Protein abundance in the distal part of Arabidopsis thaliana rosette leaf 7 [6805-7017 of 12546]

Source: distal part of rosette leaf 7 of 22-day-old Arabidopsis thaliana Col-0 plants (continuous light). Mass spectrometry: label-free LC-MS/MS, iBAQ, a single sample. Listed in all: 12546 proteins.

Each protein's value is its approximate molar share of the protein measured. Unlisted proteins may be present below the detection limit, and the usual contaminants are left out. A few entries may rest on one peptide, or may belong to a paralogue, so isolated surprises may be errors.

rank,gene,protein_name,share (ppm)
6805,AIPP3,ASI1-immunoprecipitated protein 3,3.8
6806,At1g58280,Phosphoglycerate mutase-like protein 2,3.8
6807,DET2,Steroid 5-alpha-reductase DET2,3.8
6808,At3g01810,Uncharacterized protein At3g01810,3.8
6809,At1g69680,(thale cress) hypothetical protein,3.8
6810,STY8,Serine/threonine-protein kinase STY8,3.8
6811,At2g28310,Trimethylguanosine synthase (DUF707),3.8
6812,CCZ1B,Vacuolar fusion protein CCZ1 homolog B,3.8
6813,At5g58020,(thale cress) hypothetical protein,3.8
6814,SFH3,Phosphatidylinositol/phosphatidylcholine transfer protein SFH3,3.8
6815,CUV,Pre-mRNA-splicing factor ATP-dependent RNA helicase DEAH7,3.8
6816,CYCT1-4,Cyclin-T1-4,3.8
6817,NF-YB11,DNA polymerase II subunit B4,3.8
6818,PVA43,Vesicle-associated protein 4-3,3.8
6819,CCC1,Cation-chloride cotransporter 1,3.8
6820,AT5G38600,,3.8
6821,APX5,"L-ascorbate peroxidase 5, peroxisomal",3.8
6822,At3g24315,Sec20 C-terminal domain-containing protein,3.8
6823,ELP2,Elongator complex protein 2,3.8
6824,At4g19390,Uncharacterized protein family (UPF0114),3.8
6825,MED30,Mediator of RNA polymerase II transcription subunit 30,3.8
6826,UGT86A1,UDP-glycosyltransferase 86A1,3.8
6827,PRT6,E3 ubiquitin-protein ligase PRT6,3.8
6828,At1g61100,Disease resistance protein (TIR class),3.8
6829,SBE3,"1,4-alpha-glucan-branching enzyme 3, chloroplastic/amyloplastic",3.8
6830,AFB2,Protein AUXIN SIGNALING F-BOX 2,3.8
6831,At1g77260,Probable methyltransferase PMT10,3.8
6832,At2g11000,Uncharacterized protein At2g11000,3.8
6833,UGT76C5,UDP-glycosyltransferase 76C5,3.7
6834,CXE11,Probable carboxylesterase 11,3.7
6835,BXL2,Probable beta-D-xylosidase 2,3.7
6836,ENDO4,Endonuclease 4,3.7
6837,CHMP1A,ESCRT-related protein CHMP1A,3.7
6838,HINT3,Adenylylsulfatase HINT3,3.7
6839,PIRL1,Plant intracellular Ras-group-related LRR protein 1,3.7
6840,At3g10530,BING4 C-terminal domain-containing protein,3.7
6841,MVD2,"Diphosphomevalonate decarboxylase MVD2, peroxisomal",3.7
6842,WDR55,WD repeat-containing protein 55,3.7
6843,At3g01930,Major facilitator superfamily protein,3.7
6844,At1g14060,(thale cress) hypothetical protein,3.7
6845,At2g39500,Transmembrane protein,3.7
6846,P85,"Senescence/dehydration-associated protein At4g35985, chloroplastic",3.7
6847,ABIL1,Protein ABIL1,3.7
6848,At2g04940,Phospholipid scramblase,3.7
6849,At4g18070,AT4G18070 protein,3.7
6850,AT4G17420,,3.7
6851,AT2G39210,,3.7
6852,At2g04865,Protein MAIN-LIKE 2,3.7
6853,POLD1,DNA polymerase delta catalytic subunit,3.7
6854,ULI3,,3.7
6855,BHLH153,Transcription factor bHLH153,3.7
6856,At1g35220,FAM91 carboxy-terminus protein,3.7
6857,DTX40,Protein DETOXIFICATION 40,3.7
6858,At4g11060,"Single-stranded DNA-binding protein, mitochondrial",3.7
6859,BLH4,BEL1-like homeodomain protein 4,3.7
6860,ARID4,AT-rich interactive domain-containing protein 4,3.7
6861,ATG6,Beclin-1-like protein,3.7
6862,At4g22300,Probable carboxylesterase SOBER1-like,3.7
6863,NUP160,Nuclear pore complex protein NUP160,3.7
6864,At1g80270,"Pentatricopeptide repeat-containing protein At1g80270, mitochondrial",3.7
6865,AP180,Clathrin coat assembly protein AP180,3.7
6866,WRKY1,WRKY transcription factor 1,3.7
6867,At5g64730,WD repeat domain-containing protein 83,3.7
6868,RABA5E,Ras-related protein RABA5e,3.7
6869,GET1,Protein GET1,3.7
6870,B'BETA,Serine/threonine protein phosphatase 2A 57 kDa regulatory subunit B' beta isoform,3.7
6871,GAUT6,Probable galacturonosyltransferase 6,3.7
6872,ARPC3,Actin-related protein 2/3 complex subunit 3,3.7
6873,At2g36480,Uncharacterized protein At2g36480,3.7
6874,At5g01610,Uncharacterized protein At5g01610,3.7
6875,VIP5,Protein RTF1 homolog,3.7
6876,AT5G41020,,3.7
6877,At1g13190,F3F19.21 protein,3.7
6878,At1g21370,(thale cress) hypothetical protein,3.7
6879,XBAT35,Putative E3 ubiquitin-protein ligase XBAT35,3.7
6880,At5g64680,Mediator-associated protein 2,3.7
6881,XPO1B,Protein EXPORTIN 1B,3.7
6882,At5g15680,(thale cress) hypothetical protein,3.7
6883,At5g44390,Berberine bridge enzyme-like 25,3.7
6884,CRPK1,Cold-responsive protein kinase 1,3.7
6885,At4g38760,Uncharacterized protein AT4g38760,3.7
6886,At4g31460,Large ribosomal subunit protein bL28m,3.7
6887,SDR4,Short-chain dehydrogenase reductase 4,3.7
6888,At4g32050,Neurochondrin family protein,3.7
6889,CALS3,Callose synthase 3,3.7
6890,ARR9,Two-component response regulator ARR9,3.7
6891,At5g07060,Zinc finger CCCH domain-containing protein 53,3.7
6892,At4g31570,Nucleoporin,3.7
6893,FDM5,Factor of DNA methylation 5,3.7
6894,At3g51350,Eukaryotic aspartyl protease family protein,3.6
6895,At4g20720,GD3B,3.6
6896,SULTR3;3,Probable sulfate transporter 3.3,3.6
6897,NEK7,Serine/threonine-protein kinase Nek7,3.6
6898,At5g35740,X8 domain-containing protein,3.6
6899,At5g44550,CASP-like protein 1B1,3.6
6900,CAMTA6,Calmodulin-binding transcription activator 6,3.6
6901,At3g01790,At1g01640,3.6
6902,HIC,3-ketoacyl-CoA synthase 13,3.6
6903,BRM,ATP-dependent helicase BRM,3.6
6904,RRP41,Exosome complex component RRP41 homolog,3.6
6905,At3g01260,Galactose mutarotase-like superfamily protein,3.6
6906,ALG11,"GDP-Man:Man(3)GlcNAc(2)-PP-Dol alpha-1,2-mannosyltransferase",3.6
6907,WRKY25,Probable WRKY transcription factor 25,3.6
6908,SKS1,Monocopper oxidase-like protein SKS1,3.6
6909,At4g01410,At4g01410,3.6
6910,At1g16445,"tRNA (mnm(5)s(2)U34)-methyltransferase, chloroplastic",3.6
6911,UBC16,Probable ubiquitin-conjugating enzyme E2 16,3.6
6912,At4g17940,Uncharacterized protein AT4g17940,3.6
6913,At5g51220,Uncharacterized protein At5g51220,3.6
6914,AHL9,AT-hook motif nuclear-localized protein 9,3.6
6915,ARPC4,Actin-related protein 2/3 complex subunit 4,3.6
6916,KIN7D,"Kinesin-like protein KIN-7D, mitochondrial",3.6
6917,MAP2A,Methionine aminopeptidase 2A,3.6
6918,STIPL1,Septin and tuftelin-interacting protein 1 homolog 1,3.6
6919,At1g22660,Polynucleotide adenylyltransferase family protein,3.6
6920,AL6,PHD finger protein ALFIN-LIKE 6,3.6
6921,PTB,Polypyrimidine tract-binding protein homolog 1,3.6
6922,ING2,PHD finger protein ING2,3.6
6923,PAPS1,Nuclear poly(A) polymerase 1,3.6
6924,At5g19151,Uncharacterized protein,3.6
6925,At5g60840,Uncharacterized protein,3.6
6926,SCL33,Serine/arginine-rich SC35-like splicing factor SCL33,3.6
6927,FAH1,Dihydroceramide fatty acyl 2-hydroxylase FAH1,3.6
6928,MBD1,Methyl-CpG-binding domain-containing protein 1,3.6
6929,MCM5,DNA replication licensing factor MCM5,3.6
6930,CRCK2,Calmodulin-binding receptor-like cytoplasmic kinase 2,3.6
6931,At4g23760,CHCH domain-containing protein,3.6
6932,ALKBH1D,DNA N(6)-methyladenine demethylase ALKBH1D,3.6
6933,EER5,Enhanced ethylene response protein 5,3.6
6934,UBA1A,UBP1-associated proteins 1A,3.6
6935,At1g79740,F20B17.17,3.6
6936,SBH1,Sphinganine C4-monooxygenase 1,3.6
6937,TPR1,Topless-related protein 1,3.6
6938,At1g78210,Uncharacterized protein At1g78210,3.6
6939,At4g16770,AT4G16770 protein,3.6
6940,At2g28360,SIT4 phosphatase-associated family protein,3.6
6941,At3g07568,(thale cress) hypothetical protein,3.6
6942,PCMP-A6,"Pentatricopeptide repeat-containing protein At3g26630, chloroplastic",3.6
6943,At1g80530,Major facilitator superfamily protein,3.6
6944,APF1,Aspartyl protease family protein 1,3.6
6945,CYCT1-5,Cyclin-T1-5,3.6
6946,PMIR1,Protein PLASTID MOVEMENT IMPAIRED 1-RELATED 1,3.6
6947,MUCI70,Probable hexosyltransferase MUCI70,3.6
6948,IMPA6,Importin subunit alpha-6,3.6
6949,At1g73200,SMP-LTD domain-containing protein,3.6
6950,At5g18850,Low-density receptor-like protein,3.6
6951,At5g27970,ARM repeat superfamily protein,3.6
6952,APUM5,Pumilio homolog 5,3.6
6953,PAT14,Probable protein S-acyltransferase 14,3.6
6954,APUM6,"Pumilio homolog 6, chloroplastic",3.6
6955,At5g59460,Scarecrow-like transcription factor 11 (SCL11),3.5
6956,At2g27500,"Glucan endo-1,3-beta-glucosidase 14",3.5
6957,MKK3,Mitogen-activated protein kinase kinase 3,3.5
6958,At3g48200,Transmembrane protein,3.5
6959,AAP19-2,AP-1 complex subunit sigma-2,3.5
6960,At1g67865,At1g67862/At1g67862,3.5
6961,At1g15480,"Pentatricopeptide repeat-containing protein At1g15480, mitochondrial",3.5
6962,At4g01090,AT4G01090 protein,3.5
6963,At1g06720,P-loop containing nucleoside triphosphate hydrolases superfamily protein,3.5
6964,PILS3,Protein PIN-LIKES 3,3.5
6965,At3g07565,Myb-like domain-containing protein,3.5
6966,At1g33470,RNA-binding (RRM/RBD/RNP motifs) family protein,3.5
6967,ARF2,Auxin response factor 2,3.5
6968,ZFN2,Zinc finger CCCH domain-containing protein 26,3.5
6969,OFUT27,O-fucosyltransferase 27,3.5
6970,SUN3,SUN domain-containing protein 3,3.5
6971,UBP5,Ubiquitin carboxyl-terminal hydrolase 5,3.5
6972,At2g29590,Acyl-coenzyme A thioesterase 13,3.5
6973,AT3G17750,,3.5
6974,POT4,Potassium transporter 4,3.5
6975,PER29,Peroxidase 29,3.5
6976,At3g17365,S-adenosyl-L-methionine-dependent methyltransferases superfamily protein,3.5
6977,TFIIB2,Transcription initiation factor IIB-2,3.5
6978,OPT7,Oligopeptide transporter 7,3.5
6979,At2g30320,Putative tRNA pseudouridine synthase,3.5
6980,UKL3,Uridine kinase-like protein 3,3.5
6981,SUC4,Sucrose transport protein SUC4,3.5
6982,At5g01950,non-specific serine/threonine protein kinase,3.5
6983,At1g63110,AT1G63110 protein,3.5
6984,At4g29240,Cell wall hydroxyproline-rich glycoprotein,3.5
6985,At2g44200,At2g44200/F6E13.34,3.5
6986,RDM4,RNA-directed DNA methylation 4,3.5
6987,At5g37070,(thale cress) hypothetical protein,3.5
6988,PAH1,Phosphatidate phosphatase PAH1,3.5
6989,At1g22970,Cyclin-D1-binding protein,3.5
6990,NLE1,Notchless protein homolog,3.5
6991,At4g24160,1-acylglycerol-3-phosphate O-acyltransferase,3.5
6992,MO2,Monooxygenase 2,3.5
6993,At3g19120,AT3g19120/MVI11_3,3.5
6994,RBL,Protein RBL,3.5
6995,At3g09470,UNC93-like protein 3,3.5
6996,At5g50630,Nodulin-like protein,3.5
6997,At3g27610,At3g27610,3.5
6998,At5g05570,V-SNARE coiled-coil homology domain-containing protein,3.5
6999,XTH16,Probable xyloglucan endotransglucosylase/hydrolase protein 16,3.5
7000,BRIZ2,BRAP2 RING ZnF UBP domain-containing protein 2,3.5
7001,At2g44970,Uncharacterized protein At2g44970,3.5
7002,B'THETA,Serine/threonine protein phosphatase 2A 57 kDa regulatory subunit B' theta isoform,3.5
7003,TULP11,Tubby-like F-box protein 11,3.5
7004,AT1G70480,,3.5
7005,At1g56220,Dormancy-associated protein homolog 3,3.5
7006,RER5,"Protein RETICULATA-RELATED 5, chloroplastic",3.5
7007,At1g31130,Polyadenylate-binding protein 1-B-binding protein,3.5
7008,MCM4,DNA replication licensing factor MCM4,3.5
7009,At5g13260,Coiled-coil domain-containing protein SCD2,3.5
7010,At2g32000,DNA topoisomerase 3-beta,3.5
7011,At5g50840,Alpha-taxilin-like protein,3.5
7012,At1g54610,Probable serine/threonine-protein kinase At1g54610,3.5
7013,At4g35335,CMP-sialic acid transporter 4,3.5
7014,At1g17130,Splicing factor YJU2,3.5
7015,BHLH3,Transcription factor bHLH3,3.5
7016,At2g25270,Uncharacterized protein At2g25270,3.5
7017,CPK27,Calcium-dependent protein kinase 27,3.5